Title: Cecal metabolite changes in mice with DSS-induced colitis (positive-ion LC-MS)

Dextran sulfate sodium (DSS) in drinking water injures the mouse colonic lining and produces a colitis used as a model of human ulcerative colitis, with accompanying shifts in the gut microbiota. Cecal contents from DSS-treated C57 mice were compared with those from untreated mice by untargeted reverse-phase LC-MS in positive ion mode.

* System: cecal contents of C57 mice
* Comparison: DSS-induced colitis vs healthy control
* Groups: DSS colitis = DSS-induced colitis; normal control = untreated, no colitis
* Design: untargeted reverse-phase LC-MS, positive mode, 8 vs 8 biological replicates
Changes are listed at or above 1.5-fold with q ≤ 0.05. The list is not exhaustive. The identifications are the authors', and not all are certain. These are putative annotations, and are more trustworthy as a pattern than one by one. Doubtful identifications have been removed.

Of 90 compounds compared, 10 were higher and 16 lower in “DSS colitis” than in “normal control”.

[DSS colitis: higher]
3-Oxocholic acid: 23-fold, 8/8 agree; 4-Guanidinobutanoic acid: 8.1-fold, 7/8 agree; Val-Arg: 5.8-fold, 8/8 agree; LPC 20:4: 5.7-fold, 7/8 agree; Ile-Trp: 4.6-fold, 8/8 agree; Cadaverine: 3.3-fold, 8/8 agree; Leu-Arg: 2.8-fold, 8/8 agree; Glucosamine: 2.6-fold, 8/8 agree; Deoxycarnitine: 1.8-fold, 8/8 agree; Leu-Lys: 1.8-fold, 8/8 agree.

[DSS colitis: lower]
LPE 18:0: 8.1-fold, 8/8 agree; LPC 17:0: 7.3-fold, 8/8 agree; LPC 16:0: 6.2-fold, 8/8 agree; LPC 16:1: 4.7-fold, 8/8 agree; 5-Acetamidovaleric acid: 3.4-fold, 8/8 agree; LPE 16:0: 3.2-fold, 8/8 agree; Guanine: 2.9-fold, 7/8 agree; 9,10-DiHOME: 2.6-fold, 8/8 agree; Adenosine: 2.5-fold, 8/8 agree; Cholic acid: 2.4-fold, 8/8 agree; 13-HODE: 2.4-fold, 8/8 agree; CAR 16:0: 2.2-fold, 8/8 agree; LPC 15:0: 2-fold, 7/8 agree; Thymidine: 1.9-fold, 8/8 agree.
Carnitine: 1.6-fold, 7/8 agree; Asp-Pro: 1.5-fold, 8/8 agree.

Most lysophospholipids fall: LPE 18:0, LPC 17:0, LPC 16:0, LPC 16:1, LPE 16:0 and LPC 15:0 all decrease, whereas LPC 20:4 rises. 3-Oxocholic acid rises most, by about 23-fold, while cholic acid falls. Cadaverine, a bacterial product of lysine decarboxylation, and several arginine- or lysine-containing dipeptides increase.